**SM 44:1;O2**

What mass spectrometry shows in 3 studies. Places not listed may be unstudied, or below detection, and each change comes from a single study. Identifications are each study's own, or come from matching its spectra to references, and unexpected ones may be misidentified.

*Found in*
whole organism (Caenorhabditis elegans) | 1 study
skeletal muscle (Homo sapiens) | 1 study
breast milk (Homo sapiens) | 1 study